**Negative-mode metabolites of net-collected phytoplankton from Lake Taihu at 2:00 during a Microcystis bloom**

Phytoplankton were collected from the surface water of Meiliang Bay, Lake Taihu, at 2:00 during a Microcystis aeruginosa bloom using a plankton net with 20 µm mesh. The net keeps larger cells and colonies, such as Microcystis colonies and filamentous cyanobacteria, and lets most free-living bacteria through. The material was extracted for untargeted LC-MS in negative ion mode.

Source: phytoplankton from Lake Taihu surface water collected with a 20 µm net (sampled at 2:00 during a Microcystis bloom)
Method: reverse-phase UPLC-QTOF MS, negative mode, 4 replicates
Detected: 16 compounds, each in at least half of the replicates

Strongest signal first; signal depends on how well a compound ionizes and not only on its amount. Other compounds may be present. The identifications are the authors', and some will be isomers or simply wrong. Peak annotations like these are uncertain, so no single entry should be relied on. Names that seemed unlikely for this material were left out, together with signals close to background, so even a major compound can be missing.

{"rank": 1, "name": "LPE 16:1", "seen in": "4/4"}
{"rank": 2, "name": "LPE 18:2", "seen in": "4/4"}
{"rank": 3, "name": "Citric acid", "seen in": "4/4"}
{"rank": 4, "name": "Glutamic acid", "seen in": "4/4"}
{"rank": 5, "name": "N-Acetylglutamic acid", "seen in": "4/4"}
{"rank": 6, "name": "5'-Methylthioadenosine", "seen in": "4/4"}
{"rank": 7, "name": "Aspartic acid", "seen in": "4/4"}
{"rank": 8, "name": "2-Isopropylmalic acid", "seen in": "4/4"}
{"rank": 9, "name": "Glu-Ala", "seen in": "4/4"}
{"rank": 10, "name": "ADP", "seen in": "4/4"}
{"rank": 11, "name": "Riboflavin", "seen in": "4/4"}
{"rank": 12, "name": "Stearic acid", "seen in": "4/4"}
{"rank": 13, "name": "Succinic acid", "seen in": "4/4"}
{"rank": 14, "name": "Tryptophan", "seen in": "4/4"}
{"rank": 15, "name": "Myristic acid", "seen in": "4/4"}
{"rank": 16, "name": "2-Phosphoglyceric acid", "seen in": "3/4"}

LPE 16:1 and LPE 18:2 lead the list, followed by citrate, glutamate and N-acetylglutamate. The net catch can also include small zooplankton and detritus along with the algae and cyanobacteria.